== Positive-mode metabolites in intestinal contents of female C57BL/6 mice infected with enterotoxigenic E. coli K88 ==

Female C57BL/6 mice were infected with enterotoxigenic Escherichia coli K88 and given saline by mouth instead of the antimicrobial peptide RPWP5. ETEC K88 colonizes the small intestine through F4 fimbriae and causes diarrhoea by secreting enterotoxins. Intestinal contents were extracted and analysed by hydrophilic-interaction chromatography with positive-mode mass spectrometry.

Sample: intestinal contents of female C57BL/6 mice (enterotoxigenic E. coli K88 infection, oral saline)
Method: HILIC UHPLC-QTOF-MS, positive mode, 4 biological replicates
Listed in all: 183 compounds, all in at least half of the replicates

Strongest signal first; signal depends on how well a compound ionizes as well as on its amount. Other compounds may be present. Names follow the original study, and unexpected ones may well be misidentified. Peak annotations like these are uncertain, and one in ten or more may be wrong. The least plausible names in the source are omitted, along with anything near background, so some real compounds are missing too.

1. PC 16:0_18:2
2. LPC 16:0
3. Nicotinamide
4. LPC 18:0
5. Arginine
6. Sphingosine
7. Carnitine
8. Betaine
9. PC 16:0_22:6
10. Histidine
11. 5-Aminovaleric acid betaine
12. LPC 18:2
13. Glutamic acid
14. Choline
15. ADMA
16. LPC 18:1
17. CAR 2:0
18. PC 18:0_22:6
19. Lysine
20. N6,N6,N6-Trimethyllysine
21. Valine
22. Glycerophosphocholine
23. CAR 5:0
24. Phenylalanine
25. CAR 16:0
26. Thymine
27. Creatinine
28. 5'-Methylthioadenosine
29. Pro-Leu
30. CAR 4:0
31. Daidzein
32. SM 34:1;O2
33. Threonine
34. 3-Hydroxybutyrylcarnitine
35. DG 18:2_18:2
36. Hypoxanthine
37. Cystine
38. Linoleoyl ethanolamide
39. Cholesterol
40. CAR 18:2
41. gamma-Glu-Glu
42. Pro-Ala
43. Thiamine
44. PE 18:0_20:4
45. Pro-Pro
46. MG 18:2
47. Citrulline
48. Serine
49. Pro-Thr
50. Pro-Phe
51. His-Glu
52. PC 14:0_16:0
53. Pro-Glu
54. Leu-Glu
55. Maltotriose
56. CAR 14:0
57. Tyrosine
58. 1-Methylhistidine
59. Nicotinic acid
60. PE 18:2_18:2
61. Pro-Asp
62. Arg-Leu
63. Gly-Lys
64. Asn-Lys
65. Carnosine
66. Arg-Ala
67. Urea
68. His-Gly
69. LPC 14:0
70. CAR 3:0
71. Arg-Glu
72. 5-Aminopentanoic acid
73. Oleoyl ethanolamide
74. Methionine sulfoxide
75. Adenine
76. Biliverdin
77. Glu-Ser
78. 1-Methylnicotinamide
79. Arg-Val
80. Phe-Phe
81. His-Gln
82. Ala-Lys
83. Leu-Leu
84. Lys-Gln
85. 3,6,7-Trihydroxycholanoic acid
86. Deoxyadenosine
87. GABA
88. Glu-Asp
89. gamma-Glu-Val
90. PC O-16:0/20:4
91. Pyridoxal
92. Bilirubin
93. Lys-Ile
94. Lys-Val
95. Ile-Thr
96. Pro-Gln
97. Val-Lys
98. 4-Pyridoxic acid
99. Lys-Thr
100. Arg-Asn
101. Genistin
102. CAR 12:0
103. His-Asn
104. Val-Ile
105. His-Leu
106. Tyr-Lys
107. Asn-Glu
108. Genistein 7-O-glucoside-6''-O-malonate
109. Glu-Arg
110. N6-Methyllysine
111. Val-Val
112. Riboflavin
113. Trimethylamine
114. Leu-Phe
115. His-Thr
116. His-Asp
117. Pro-Val
118. Ergothioneine
119. CAR 6:0
120. Lys-Asp
121. Tyr-Val
122. Ser-Phe
123. Lys-His
124. Aspartic acid
125. Pro-Hyp
126. Ala-Val
127. Urocanic acid
128. Cytidine
129. 7-Methylguanine
130. Lys-Tyr
131. Glutarylcarnitine
132. Ornithine
133. Asp-Pro
134. Asp-Leu
135. Leu-Tyr
136. Pro-Asn
137. His-Val
138. AMP
139. Guanine
140. Gly-Leu
141. Phe-Gly
142. Pro-Tyr
143. Val-Phe
144. Phe-Lys
145. Maltopentaose
146. Daidzin
147. Glu-Thr
148. Ile-Asn
149. Kynurenine
150. Asp-Arg
151. 1-Methyladenosine
152. His-Phe
153. Glucosamine 6-phosphate
154. N-Acetylcadaverine
155. Tyr-Asp
156. Ala-Phe
157. Val-Pro
158. N-Acetylputrescine
159. Glycocholic acid
160. Glucose 1-phosphate
161. Val-Met
162. Leu-Gln
163. N-Acetylalanine
164. Gly-Asn
165. Ile-Asp
166. Leu-Trp
167. Guanosine
168. Inosine
169. 2-Aminoadipic acid
170. Tyr-Met
171. Met-Ala
172. Met-Lys
173. Val-Gln
174. Phe-Asn
175. Val-Asn
176. Leu-Gly
177. Gly-Tyr
178. GMP
179. gamma-Glu-Tyr
180. Gln-Met
181. His-Trp
182. 7-Ketolithocholic acid taurine conjugate
183. Gly-Met

Phosphatidylcholine 16:0_18:2 and lysophosphatidylcholines head the list, with nicotinamide and arginine close behind. Sphingosine, betaine, carnitine and short-chain acylcarnitines are also among the most intense signals. Bilirubin and biliverdin further down reflect bile pigments entering the gut.